# Arsenobetaine

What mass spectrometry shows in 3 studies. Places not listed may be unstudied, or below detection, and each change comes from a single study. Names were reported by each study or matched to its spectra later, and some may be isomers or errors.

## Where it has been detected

choanosome (Geodia barretti); 1 study
hepatopancreas (Macrobrachium rosenbergii); 1 study
intestinal contents (Micropterus salmoides); 1 study
choanosome (Stryphnus fortis); 1 study
choanosome (Weberella bursa); 1 study

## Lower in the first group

choanosome of the deep-sea sponge Geodia barretti from the Davis Strait | deeper than 1000 m (Labrador Sea Water) vs shallower than 1000 m (Irminger Current) | 2.4-fold (n=5)